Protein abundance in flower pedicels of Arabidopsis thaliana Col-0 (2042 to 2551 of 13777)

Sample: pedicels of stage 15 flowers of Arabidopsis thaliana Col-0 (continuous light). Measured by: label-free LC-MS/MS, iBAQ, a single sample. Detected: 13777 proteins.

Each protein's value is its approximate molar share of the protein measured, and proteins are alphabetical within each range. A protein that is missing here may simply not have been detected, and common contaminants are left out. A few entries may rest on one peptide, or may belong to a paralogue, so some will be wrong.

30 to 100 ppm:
- 4CL1, 4-coumarate--CoA ligase 1
- 4CLL5, Peroxisomal OPC-8:0-CoA ligase 1
- AARE, Acylamino-acid-releasing enzyme
- ABCB19, ABC transporter B family member 19
- ABCG36, ABC transporter G family member 36
- ABCI8, Iron-sulfur cluster assembly SufBD family protein ABCI8, chloroplastic
- ACT11, Actin-11
- ADNT1, Mitochondrial adenine nucleotide transporter ADNT1
- AER, NADPH-dependent oxidoreductase 2-alkenal reductase
- AGAL2, Alpha-galactosidase 2
- AGD5, ADP-ribosylation factor GTPase-activating protein AGD5
- AGD8, Probable ADP-ribosylation factor GTPase-activating protein AGD8
- AHA11, ATPase 11, plasma membrane-type
- AIG2B, Protein AIG2 B
- ALDH2B7, Aldehyde dehydrogenase family 2 member B7, mitochondrial
- ALDH2C4, Aldehyde dehydrogenase family 2 member C4
- AMT1-1, Ammonium transporter 1 member 1
- ANN4, Annexin D4
- AP1M2, AP-1 complex subunit mu-2
- AP2M, AP-2 complex subunit mu
- AP4M, AP-4 complex subunit mu
- APP2, Aminopeptidase P2
- ARA1, L-arabinokinase
- ARF3, ADP-ribosylation factor 3
- ARGAH1, Arginase 1, mitochondrial
- ASB2, Anthranilate synthase beta subunit 2, chloroplastic
- ASN2, Asparagine synthetase [glutamine-hydrolyzing] 2
- At1g02816, Uncharacterized protein
- At1g09150, (thale cress) hypothetical protein
- At1g09490, NAD-dependent epimerase/dehydratase domain-containing protein
- At1g09740, (thale cress) hypothetical protein
- At1g09870, Multiple inositol polyphosphate phosphatase 1
- At1g12800, Uncharacterized protein At1g12800
- At1g21350, At1g21350
- At1g21850, Sks8
- At1g22280, Probable protein phosphatase 2C 9
- At1g22410, Phospho-2-dehydro-3-deoxyheptonate aldolase
- At1g22430, Alcohol dehydrogenase-like 1
- At1g24050, At1g24050/T23E23_11
- At1g26160, 5'-deoxynucleotidase
- At1g27090, (thale cress) hypothetical protein
- At1g27350, At1g27330
- At1g31160, HINT 2
- At1g31550, GDSL esterase/lipase At1g31550
- At1g33490, E3 ubiquitin-protein ligase
- At1g33810, Uncharacterized protein
- AT1G36390
- At1g49975, AT1G49975 protein
- At1g50380, Prolyl endopeptidase
- At1g52600, Signal peptidase complex catalytic subunit SEC11
- At1g52730, Serine-threonine kinase receptor-associated protein
- At1g55160, WAS/WASL-interacting family protein
- At1g60070, AP-1 complex subunit gamma-2
- At1g61900, Uncharacterized GPI-anchored protein At1g61900
- At1g62780, Dimethylallyl, adenosine tRNA methylthiotransferase
- At1g64330, At1g64330
- At1g65010, Putative WEB family protein At1g65010, chloroplastic
- At1g65985, Uncharacterized protein At1g65985
- At1g66130, NAD(P)-binding Rossmann-fold superfamily protein
- At1g66850, Bifunctional inhibitor/plant lipid transfer protein/seed storage helical domain-containing protein
- At1g68300, (thale cress) hypothetical protein
- At1g69460, Transmembrane emp24 domain-containing protein p24delta10
- At1g69510, cAMP-regulated phosphoprotein 19-related protein
- At1g71840, Transducin family protein / WD-40 repeat family protein
- At1g74260, Probable phosphoribosylformylglycinamidine synthase, chloroplastic/mitochondrial
- At1g75040, Pathogenesis-related protein 5
- At1g76140, Prolyl endopeptidase
- At1g77060, Carboxyvinyl-carboxyphosphonate phosphorylmutase, chloroplastic
- At1g78490, CYP708A3
- At1g78915, At1g78915
- At1g79010, NADH dehydrogenase [ubiquinone] iron-sulfur protein 8-A, mitochondrial
- At1g79260, Peroxynitrite isomerase Rv2717c
- At2g02400, NAD(P)-binding Rossmann-fold superfamily protein
- AT2G04280
- At2g17340, Damage-control phosphatase At2g17340
- At2g17695, UPF0548 protein At2g17695
- At2g18770, Signal recognition particle receptor subunit beta
- At2g20930, AT2G20930 protein
- At2g23820, 5'-deoxynucleotidase
- At2g25280, Protein MEMO1
- At2g25430, Putative clathrin assembly protein At2g25430
- At2g26230, Uricase
- At2g27290, At2g27290
- At2g33255, Haloacid dehalogenase-like hydrolase domain-containing protein At2g33255
- At2g35450, Uncharacterized protein At2g35450
- At2g36145, Expressed protein
- At2g36885, Expressed protein
- At2g37500, Arginine biosynthesis bifunctional protein ArgJ, chloroplastic
- At2g37690, phosphoribosylaminoimidazole carboxylase
- At2g43945, Cysteine sulfinate desulfinase/cysteine desulfurase and related enzymes
- At2g44210, At2g44210/F4I1.2
- At2g44310, (thale cress) hypothetical protein
- At2g45990, Ribosomal RNA small subunit methyltransferase G
- At3g02880, Probable inactive receptor kinase At3g02880
- At3g02900, Low-density receptor-like protein
- At3g03070, NADH dehydrogenase [ubiquinone] iron-sulfur protein 6, mitochondrial
- At3g04600, Tryptophan--tRNA ligase, cytoplasmic
- At3g07460, Transmembrane protein
- AT3G09980
- At3g11930, UspA domain-containing protein
- At3g12130, Zinc finger CCCH domain-containing protein 36
- At3g15020, Malate dehydrogenase 2, mitochondrial
- At3g15680, At3g15680
- At3g18790, (thale cress) hypothetical protein
- At3g22850, (thale cress) hypothetical protein
- At3g26720, Alpha-mannosidase At3g26720
- At3g27570, AT3g27570/MMJ24_12
- At3g29185, Uncharacterized protein At3g29185
- At3g47590, Alpha/beta-Hydrolases superfamily protein
- AT3G47800
- AT3G48720
- At3g50280, Uncharacterized acetyltransferase At3g50280
- At3g53560, Uncharacterized protein
- At3g53970, Probable proteasome inhibitor
- At3g55140, Pectate lyase
- At3g55290, (thale cress) hypothetical protein
- At3g56290, GATA-type transcription activator N-terminal domain-containing protein
- At3g56460, Enoyl reductase (ER) domain-containing protein
- At3g57050, Cystathionine beta-lyase, chloroplastic
- At3g59020, Importin beta-like SAD2 homolog
- AT3G59870
- At4g05400, At4g05400
- At4g08520, Coatomer subunit zeta-3
- At4g09750, NAD(P)-binding Rossmann-fold superfamily protein
- At4g12340, AT4g12340/T4C9_180
- At4g13360, 3-hydroxyisobutyryl-CoA hydrolase-like protein 3, mitochondrial
- At4g13710, Probable pectate lyase 15
- At4g13720, Inosine triphosphate pyrophosphatase
- At4g14930, (thale cress) hypothetical protein
- At4g18905, Transducin/WD40 repeat-like superfamily protein
- At4g20830, Berberine bridge enzyme-like 19
- At4g21110, AT4g21110/F7J7_50
- At4g24930, Thylakoid lumenal 17.9 kDa protein, chloroplastic
- At4g26870, Aspartate--tRNA ligase 1, cytoplasmic
- At4g27585, Band 7 domain-containing protein
- At4g28400, Probable protein phosphatase 2C 58
- At4g28706, PfkB-like carbohydrate kinase family protein
- AT4G29520
- At4g31790, Probable diphthine methyl ester synthase
- At4g34290, (thale cress) hypothetical protein
- At4g34920, Phosphatidylinositol-specific phospholipase C X domain-containing protein
- At4g37550, Acetamidase/Formamidase family protein
- AT4G38350
- At4g38690, (thale cress) hypothetical protein
- At4g39840, Cell wall integrity/stress response component-like protein
- At5g02050, At5g02050
- At5g02890, HXXXD-type acyl-transferase family protein
- At5g02940, Putative ion channel POLLUX-like 1
- At5g03460, (thale cress) hypothetical protein
- At5g05960, AT5G05960 protein
- At5g06660, Calcium load-activated calcium channel
- At5g07340, Calnexin homolog 2
- At5g10730, NAD(P)-binding domain-containing protein
- At5g10770, Aspartyl protease family protein At5g10770
- At5g10780, ER membrane protein complex subunit 4
- At5g11420, BIIDXI-like protein At5g11420
- At5g11810, Uncharacterized protein
- At5g14260, Uncharacterized protein At5g14260
- At5g14590, Isocitrate dehydrogenase [NADP], chloroplastic/mitochondrial
- At5g15320, ATP synthase E chain
- At5g16400, Thioredoxin F2, chloroplastic
- AT5G16550
- At5g16730, WEB family protein At5g16730, chloroplastic
- At5g17000, 2-alkenal reductase [NAD(P)(+)]
- AT5G17340
- At5g18420, CCR4-NOT transcription complex subunit 11
- At5g19485, Translation initiation factor eIF2B subunit gamma
- At5g21060, Homoserine dehydrogenase
- AT5G22460
- At5g23400, (thale cress) hypothetical protein
- At5g23920, DUF7733 domain-containing protein
- At5g27430, Signal peptidase complex subunit 3B
- At5g35170, Adenylate kinase 5, chloroplastic
- AT5G36210
- AT5G37360
- At5g38520, AB hydrolase-1 domain-containing protein
- At5g38830, Cysteine--tRNA ligase 2, cytoplasmic
- At5g46070, Uncharacterized protein At5g46070
- At5g48020, 2-oxoglutarate (2OG) and Fe(II)-dependent oxygenase superfamily protein
- At5g48960, HAD-superfamily hydrolase, subfamily IG, 5'-nucleotidase
- At5g49555, Pyridine nucleotide-disulfide oxidoreductase domain-containing protein 2
- At5g51010, Rubredoxin-like superfamily protein
- At5g53850, Probable bifunctional methylthioribulose-1-phosphate dehydratase/enolase-phosphatase E1
- At5g54750, Trafficking protein particle complex subunit
- At5g56260, Putative 4-hydroxy-4-methyl-2-oxoglutarate aldolase 3
- At5g57460, AT5G57460 protein
- At5g58005, Cytochrome c oxidase, subunit Vib family protein
- At5g58090, Glucan endo-1,3-beta-glucosidase 6
- At5g61240, Cf-5 disease resistance protein-like
- At5g61510, Probable quinone oxidoreductase
- At5g62930, GDSL esterase/lipase At5g62930
- At5g64030, Probable methyltransferase PMT26
- At5g64380, fructose-bisphosphatase
- At5g64400, (thale cress) hypothetical protein
- At5g66590, (thale cress) hypothetical protein
- At5g66720, Probable protein phosphatase 2C 80
- At5g67490, Succinate dehydrogenase assembly factor 4, mitochondrial
- ATARFC1
- ATHX, Thioredoxin X, chloroplastic
- ATR1, NADPH--cytochrome P450 reductase 1
- ATR2, NADPH--cytochrome P450 reductase 2
- ATS3A, Embryo-specific protein ATS3A
- ATTI2, Defensin-like protein 193
- AXR1, NEDD8-activating enzyme E1 regulatory subunit AXR1
- AXR4, Protein AUXIN RESPONSE 4
- AXS1, UDP-D-apiose/UDP-D-xylose synthase 1
- B''GAMMA, Probable serine/threonine protein phosphatase 2A regulatory subunit B''gamma
- BCB, Blue copper protein
- BETAA-AD, Beta-adaptin-like protein A
- BGAL8, Beta-galactosidase 8
- BGLU40, Beta-glucosidase 40
- BIG5, Brefeldin A-inhibited guanine nucleotide-exchange protein 5
- BIP1, Heat shock 70 kDa protein BIP1
- BOLA4, Protein BOLA4, chloroplastic/mitochondrial
- BRR2A, DExH-box ATP-dependent RNA helicase DExH12
- BSK5, Serine/threonine-protein kinase BSK5
- BSL2, Serine/threonine-protein phosphatase BSL2
- BXL6, Probable beta-D-xylosidase 6
- CAND1, Cullin-associated NEDD8-dissociated protein 1
- CAO, Signal recognition particle 43 kDa protein, chloroplastic
- CAS1, Cycloartenol synthase
- CBSX1, CBS domain-containing protein CBSX1, chloroplastic
- CCT6A, T-complex protein 1 subunit zeta 1
- CDKA-1, Cyclin-dependent kinase A-1
- CFIS2, Pre-mRNA cleavage factor Im 25 kDa subunit 2
- CGR3, Probable pectin methylesterase CGR3
- CHC1, Clathrin heavy chain 1
- CHMP1B, ESCRT-related protein CHMP1B
- CHY1, 3-hydroxyisobutyryl-CoA hydrolase 1
- CINV1, Alkaline/neutral invertase CINV1
- CLPP2, ATP-dependent Clp protease proteolytic subunit 2, mitochondrial
- CLPP3, ATP-dependent Clp protease proteolytic subunit 3, chloroplastic
- CLSC5, Probable methyltransferase At1g29790
- COB, Protein COBRA
- COX6A, Cytochrome c oxidase subunit 6a, mitochondrial
- CPFTSY, Cell division protein FtsY homolog, chloroplastic
- CRT3, Calreticulin-3
- CSI1, Protein CELLULOSE SYNTHASE INTERACTIVE 1
- CSLA2, Glucomannan 4-beta-mannosyltransferase 2
- CSLG3, Cellulose synthase-like protein G3
- CSN1, COP9 signalosome complex subunit 1
- CSN5A, COP9 signalosome complex subunit 5a
- CSN7, COP9 signalosome complex subunit 7
- CSP2, Cold shock protein 2
- CSP3, Cold shock domain-containing protein 3
- CSY2, Citrate synthase 2, peroxisomal
- CTL1, Chitinase-like protein 1
- CXE7, Probable carboxylesterase 7
- CYB, Transmembrane emp24 domain-containing protein p24delta4
- CYC1-2, Cytochrome c1 2, heme protein, mitochondrial
- CYCLASE1, Cyclase-like protein 1
- CYCLASE2, Cyclase-like protein 2
- CYP19-2, Peptidyl-prolyl cis-trans isomerase CYP19-2
- CYP21-4, Peptidyl-prolyl cis-trans isomerase CYP21-4
- CYP26-2, Peptidyl-prolyl cis-trans isomerase CYP26-2, chloroplastic
- CYP51G1, Sterol 14-demethylase
- CYP97A3, Protein LUTEIN DEFICIENT 5, chloroplastic
- CYP98A3, Cytochrome P450 98A3
- CYSD1, Bifunctional L-3-cyanoalanine synthase/cysteine synthase D1
- CYTC-2, Cytochrome c-2
- DDB1A, DNA damage-binding protein 1a
- DEGP8, Protease Do-like 8, chloroplastic
- DHDPS2, 4-hydroxy-tetrahydrodipicolinate synthase 2, chloroplastic
- DHQS, 3-dehydroquinate synthase, chloroplastic
- DRG3, Developmentally-regulated G-protein 3
- DRT102, DNA damage-repair/toleration protein DRT102
- ECA1, Calcium-transporting ATPase 1, endoplasmic reticulum-type
- ECI3, Enoyl-CoA delta isomerase 3
- ECR1, NEDD8-activating enzyme E1 catalytic subunit
- EDD1, Glycine--tRNA ligase, chloroplastic/mitochondrial 2
- EIF4E1, Eukaryotic translation initiation factor 4E-1
- ELF5A-3, Eukaryotic translation initiation factor 5A-3
- EMB1027, Arginine--tRNA ligase, chloroplastic/mitochondrial
- EMB2247, Valine--tRNA ligase, chloroplastic/mitochondrial 2
- ENO1, Enolase 1, chloroplastic
- ENODL9, Early nodulin-like protein 9
- EXL4, Protein EXORDIUM-like 4
- FAD6, Omega-6 fatty acid desaturase, chloroplastic
- FAX2, Protein FATTY ACID EXPORT 2, chloroplastic
- FDC2, Ferredoxin C 2, chloroplastic
- FDH, 3-ketoacyl-CoA synthase 10
- FLA11, Fasciclin-like arabinogalactan protein 11
- FLA12, Fasciclin-like arabinogalactan protein 12
- FLN1, Fructokinase-like 1, chloroplastic
- FLN2, Fructokinase-like 2, chloroplastic
- FT, Protein FLOWERING LOCUS T
- FTIP4, FT-interacting protein 4
- FTRA2, Ferredoxin-thioredoxin reductase subunit A2, chloroplastic
- FTSH11, ATP-dependent zinc metalloprotease FTSH 11, chloroplastic/mitochondrial
- FTSH8, ATP-dependent zinc metalloprotease FTSH 8, chloroplastic
- FUC95A, Alpha-L-fucosidase 2
- G6PD6, Glucose-6-phosphate 1-dehydrogenase 6, cytoplasmic
- GAE1, UDP-glucuronate 4-epimerase 1
- GASA6, Gibberellin-regulated protein 6
- GAUT8, Galacturonosyltransferase 8
- GDH1, Glutamate dehydrogenase 1
- GER1, GDP-L-fucose synthase 1
- GET3B, ATPase GET3B
- GGR, Heterodimeric geranylgeranyl pyrophosphate synthase small subunit, chloroplastic
- GLCNAC1PUT1, UDP-N-acetylglucosamine diphosphorylase 1
- GLDH, L-galactono-1,4-lactone dehydrogenase, mitochondrial
- GLU2, Ferredoxin-dependent glutamate synthase 2, chloroplastic
- GRF8, 14-3-3-like protein G-BOX factor 14 kappa
- GRXS15, Monothiol glutaredoxin-S15, mitochondrial
- GRXS17, Monothiol glutaredoxin-S17
- GSTT1, Glutathione S-transferase T1
- HAG2, Histone acetyltransferase type B catalytic subunit
- HCF164, Thioredoxin-like protein HCF164, chloroplastic
- HCF173, Protein HIGH CHLOROPHYLL FLUORESCENCE PHENOTYPE 173, chloroplastic
- HDT1, Histone deacetylase HDT1
- HDT2, Histone deacetylase HDT2
- HEXO3, Beta-hexosaminidase 3
- HISN2, Histidine biosynthesis bifunctional protein hisIE, chloroplastic
- HIT4, Protein HEAT INTOLERANT 4
- HLB1, Protein HLB1
- HMGB4, High mobility group B protein 4
- HOL1, Thiocyanate methyltransferase 1
- HPCA1, Leucine-rich repeat receptor protein kinase HPCA1
- IDH2, Isocitrate dehydrogenase [NAD] regulatory subunit 2, mitochondrial
- IGPS, Indole-3-glycerol phosphate synthase, chloroplastic
- IMPL1, Phosphatase IMPL1, chloroplastic
- IPMS2, 2-isopropylmalate synthase 2, chloroplastic
- IPS2, Inositol-3-phosphate synthase isozyme 2
- IQD31, Protein IQ-DOMAIN 31
- ISA3, Isoamylase 3, chloroplastic
- ISPE, 4-diphosphocytidyl-2-C-methyl-D-erythritol kinase, chloroplastic
- JAL5, Jacalin-related lectin 5
- KEA1, K(+) efflux antiporter 1, chloroplastic
- KIN10, SNF1-related protein kinase catalytic subunit alpha KIN10
- LACS6, Long chain acyl-CoA synthetase 6, peroxisomal
- LEA14, Probable desiccation-related protein LEA14
- LHCA6, Photosystem I chlorophyll a/b-binding protein 6, chloroplastic
- LPAT2, 1-acyl-sn-glycerol-3-phosphate acyltransferase 2
- LSF2, Phosphoglucan phosphatase LSF2, chloroplastic
- LSMT-L, [Fructose-bisphosphate aldolase]-lysine N-methyltransferase, chloroplastic
- LTPG11, Non-specific lipid transfer protein GPI-anchored 11
- MAP1A, Methionine aminopeptidase 1A
- MAP70.1, Microtubule-associated protein 70-1
- MBD11, Methyl-CpG-binding domain-containing protein 11
- MBS2, Protein METHYLENE BLUE SENSITIVITY 2
- MES16, pFDCC methylesterase MES16
- MIC10, MICOS complex subunit MIC10
- MIC60, MICOS complex subunit MIC60, mitochondrial
- MPK3, Mitogen-activated protein kinase 3
- MPK4, Mitogen-activated protein kinase 4
- MRF3, MA3 DOMAIN-CONTAINING TRANSLATION REGULATORY FACTOR 3
- MSBP2, Membrane steroid-binding protein 2
- MSI2, WD-40 repeat-containing protein MSI2
- MSR2, Protein MANNAN SYNTHESIS-RELATED 2
- MTN1, 5'-methylthioadenosine nucleosidase
- MTX1, Mitochondrial outer membrane import complex protein METAXIN
- NADP-ME4, NADP-dependent malic enzyme 4, chloroplastic
- NBP35, Cytosolic Fe-S cluster assembly factor NBP35
- ND1, NADH-ubiquinone oxidoreductase chain 1
- ndhU, NAD(P)H-quinone oxidoreductase subunit U, chloroplastic
- NFYC9, Nuclear transcription factor Y subunit C-9
- NHL3, NDR1/HIN1-like protein 3
- NIT4, Bifunctional nitrilase/nitrile hydratase NIT4
- NPF1.2, Protein NRT1/ PTR FAMILY 1.2
- NRPB11, DNA-directed RNA polymerases II, IV and V subunit 11
- NRPB3, DNA-directed RNA polymerases II, IV and V subunit 3
- NRPB9B, DNA-directed RNA polymerases II, IV and V subunit 9B
- NSP4, Thiohydroximate-O-sulfate sulfur/sulfate-lyase (nitrile-forming) NSP4
- NTF2, Nuclear transport factor 2
- NTR1, Thioredoxin reductase 1, mitochondrial
- NUDT1, Nudix hydrolase 1
- NUDT7, Nudix hydrolase 7
- OEP64, Outer envelope protein 64, chloroplastic
- OEP7, Outer envelope membrane protein 7
- OPR1, 12-oxophytodienoate reductase 1
- OVA2, Isoleucine--tRNA ligase, chloroplastic/mitochondrial
- OVA3, Glutamate--tRNA ligase, chloroplastic/mitochondrial
- OVA4, Tryptophan--tRNA ligase, chloroplastic/mitochondrial
- OVA5, Lysine--tRNA ligase, chloroplastic/mitochondrial
- OVA9, Glutamine--tRNA ligase, cytoplasmic
- PAF2, Proteasome subunit alpha type-1-B
- PAP12, Fe(3+)-Zn(2+) purple acid phosphatase 12
- PAPP5, Serine/threonine-protein phosphatase 5
- PAT1, Anthranilate phosphoribosyltransferase, chloroplastic
- PDCB3, PLASMODESMATA CALLOSE-BINDING PROTEIN 3
- PDIL1-3, Protein disulfide isomerase-like 1-3
- PDIL1-6, Protein disulfide isomerase-like 1-6
- PER2
- PER23, Peroxidase 23
- PER42, Peroxidase 42
- PER53, Peroxidase 53
- PEX22, Peroxisome biogenesis protein 22
- PEX4, Protein PEROXIN-4
- PFD1, Prefoldin subunit 1
- PFK3, ATP-dependent 6-phosphofructokinase 3
- PGL3, 6-phosphogluconolactonase 3, chloroplastic
- PGRL1B, PGR5-like protein 1B, chloroplastic
- PHT2-1, Inorganic phosphate transporter 2-1, chloroplastic
- PIP1-5, Probable aquaporin PIP1-5
- PLIM2A, LIM domain-containing protein PLIM2a
- PME1, Pectinesterase 1
- PME18, Pectinesterase/pectinesterase inhibitor 18
- PME44, Probable pectinesterase/pectinesterase inhibitor 44
- PNSL1, Photosynthetic NDH subunit of lumenal location 1, chloroplastic
- PP2A1, Serine/threonine-protein phosphatase PP2A-1 catalytic subunit
- PP2AA3, Serine/threonine-protein phosphatase 2A 65 kDa regulatory subunit A gamma isoform
- PPD4, PsbP domain-containing protein 4, chloroplastic
- PPD5, PsbP domain-containing protein 5, chloroplastic
- PPH1, Protein phosphatase 2C 57
- PRF5, Profilin-5
- PRFB1, Peptide chain release factor PrfB1, chloroplastic
- PROC1, Pyrroline-5-carboxylate reductase
- PRP19A, Pre-mRNA-processing factor 19 homolog 1
- PRP39-1, Pre-mRNA-processing factor 39-1
- PRS5, Ribose-phosphate pyrophosphokinase 5, chloroplastic
- PSA2, Protein PHOTOSYSTEM I ASSEMBLY 2, chloroplastic
- PSAE2, Photosystem I reaction center subunit IV B, chloroplastic
- PTAC5, Protein disulfide isomerase pTAC5, chloroplastic
- PUR2, Phosphoribosylamine--glycine ligase, chloroplastic
- PUR5, Phosphoribosylformylglycinamidine cyclo-ligase, chloroplastic
- PUR7, Phosphoribosylaminoimidazole-succinocarboxamide synthase, chloroplastic
- PVA12, Vesicle-associated protein 1-2
- PVA13, Vesicle-associated protein 1-3
- PXM16, Insulin-degrading enzyme-like 1, peroxisomal
- PYD3, Beta-ureidopropionase
- PYL1, Abscisic acid receptor PYL1
- PYRD, Dihydroorotate dehydrogenase (quinone), mitochondrial
- RALF23, Rapid alkalinization factor 23
- RBG6, Small ribosomal subunit protein mS86
- RBG8, Glycine-rich RNA-binding protein 8
- RD19C, Probable cysteine protease RD19C
- RD29A, Low-temperature-induced 78 kDa protein
- RE, Protein RETICULATA, chloroplastic
- REC1, Protein REDUCED CHLOROPLAST COVERAGE 1
- RH6, DEAD-box ATP-dependent RNA helicase 6
- RH8, DEAD-box ATP-dependent RNA helicase 8
- RLP51, Receptor-like protein 51
- RPL18AC, Large ribosomal subunit protein eL20x
- RPL18AD, Large ribosomal subunit protein eL20w
- RPL19B, Large ribosomal subunit protein eL19z
- RPN9B, 26S proteasome non-ATPase regulatory subunit 13 homolog B
- RPP0C, Large ribosomal subunit protein uL10x
- RPS15D, Small ribosomal subunit protein uS19x
- RPS19, Small ribosomal subunit protein uS19m
- RPS3C, Small ribosomal subunit protein uS3x
- S-ACP-DES1, Stearoyl-[acyl-carrier-protein] 9-desaturase 1, chloroplastic
- SAR1B, Small COPII coat GTPase SAR1B
- SBT1.2, Subtilisin-like protease SBT1.2
- SBT2.6, Subtilisin-like protease SBT2.6
- SC35, Serine/arginine-rich splicing factor SC35
- SCPL26, Serine carboxypeptidase-like 26
- SCPL29, Serine carboxypeptidase-like 29
- SDP6, Glycerol-3-phosphate dehydrogenase SDP6, mitochondrial
- SEC221, 25.3 kDa vesicle transport protein SEC22-1
- SEC24B, Protein transport protein SEC24 B
- SGPP, Haloacid dehalogenase-like hydrolase domain-containing protein Sgpp
- SIP1-1, Aquaporin SIP1-1
- SKD1, Protein SUPPRESSOR OF K(+) TRANSPORT GROWTH DEFECT 1
- SLY1, SEC1 family transport protein SLY1
- SNX1, Sorting nexin 1
- SOT18, Cytosolic sulfotransferase 18
- SOUL-1
- SRC2, Protein SRC2 homolog
- SRK2A, Serine/threonine-protein kinase SRK2A
- SRP19, Signal recognition particle 19 kDa protein
- STL2P, SEC12-like protein 2
- STP1, Sugar transport protein 1
- STT3A, Dolichyl-diphosphooligosaccharide--protein glycosyltransferase subunit STT3A
- SUMO2, Small ubiquitin-related modifier 2
- SUR1, S-alkyl-thiohydroximate lyase SUR1
- SUS1, Sucrose synthase 1
- SYNO, Asparagine--tRNA ligase, chloroplastic/mitochondrial
- TATB, Sec-independent protein translocase protein TATB, chloroplastic
- TGD5, Protein TRIGALACTOSYLDIACYLGLYCEROL 5, chloroplastic
- THIC, Phosphomethylpyrimidine synthase, chloroplastic
- TIC100, Protein TIC 100
- TIC214, Protein TIC 214
- TIC22, Protein TIC 22, chloroplastic
- TIC32, Short-chain dehydrogenase TIC 32, chloroplastic
- TL20.3, Thylakoid lumenal protein TL20.3, chloroplastic
- TMN11, Transmembrane 9 superfamily member 11
- TMN8, Transmembrane 9 superfamily member 8
- TOC34, Translocase of chloroplast 34, chloroplastic
- TOL9, TOM1-like protein 9
- TPLATE, Protein TPLATE
- TPS7, Probable alpha,alpha-trehalose-phosphate synthase [UDP-forming] 7
- TRN1, Transportin-1
- TSB1, Tryptophan synthase beta chain 1, chloroplastic
- TUBB8, Tubulin beta-8 chain
- U2AF65A, Splicing factor U2af large subunit A
- U2B'', U2 small nuclear ribonucleoprotein B''
- UBC13, Ubiquitin-conjugating enzyme E2 13
- UBP12, Ubiquitin C-terminal hydrolase 12
- UBP14, Ubiquitin carboxyl-terminal hydrolase 14
- UGT74B1, UDP-glycosyltransferase 74B1
- UGT79B3, UDP-glycosyltransferase 79B3
- UROS, Uroporphyrinogen-III synthase, chloroplastic
- USP, UDP-sugar pyrophosphorylase
- VCS, Enhancer of mRNA-decapping protein 4
- VDE1, Violaxanthin de-epoxidase, chloroplastic
- VHA-B2, V-type proton ATPase subunit B2
- VHA-c''1, V-type proton ATPase subunit c''1
- VPS2.1, Vacuolar protein sorting-associated protein 2 homolog 1
- VPS26B, Vacuolar protein sorting-associated protein 26B
- VPS33, Vacuolar protein-sorting-associated protein 33 homolog
- VTE1, Tocopherol cyclase, chloroplastic
- VTE4, Tocopherol O-methyltransferase, chloroplastic
- WAV2, Alpha/beta hydrolase domain-containing protein WAV2
- XERO2, Dehydrin Xero 2
- XPO1, Protein EXPORTIN 1A
- XTH24, Xyloglucan endotransglucosylase/hydrolase protein 24
- XTH32, Probable xyloglucan endotransglucosylase/hydrolase protein 32
- XXT2, Xyloglucan 6-xylosyltransferase 2
- Y3IP1, Ycf3-interacting protein 1, chloroplastic
- ycf3, Photosystem I assembly protein Ycf3